== Metabolites in human red blood cells after 58 h versus 10 h of fasting ==

Healthy young volunteers stopped taking in calories, drinking only calorie-free beverages, and gave blood each morning at 10, 34 and 58 h of the fast. Red blood cells were separated from plasma by gentle centrifugation, quenched immediately in cold methanol and analysed by untargeted HILIC LC-MS. During a long fast the body turns to stored fat for fuel, and acylcarnitines carry fatty acids into mitochondria for oxidation.

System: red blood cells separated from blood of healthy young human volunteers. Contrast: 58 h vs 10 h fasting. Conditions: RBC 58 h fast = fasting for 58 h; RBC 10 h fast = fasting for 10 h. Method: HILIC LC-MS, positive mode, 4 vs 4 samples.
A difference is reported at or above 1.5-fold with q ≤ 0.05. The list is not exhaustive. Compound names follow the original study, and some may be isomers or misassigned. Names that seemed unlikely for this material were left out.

Of 36 compounds tested, 3 were higher and none lower in “RBC 58 h fast” than in “RBC 10 h fast”.

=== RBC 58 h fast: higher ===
compound	fold	consistent_replicates
CAR 8:0	5.3×	4/4
CAR 14:0	5.2×	4/4
CAR 12:0	5×	4/4

The rows that rose, octanoyl-, dodecanoyl- and tetradecanoylcarnitine, are medium- to long-chain acylcarnitines, consistent with increased fatty-acid oxidation during prolonged fasting. Because red blood cells have no mitochondria, these compounds probably come from other tissues, and a cell pellet from low-speed centrifugation can carry some residual plasma.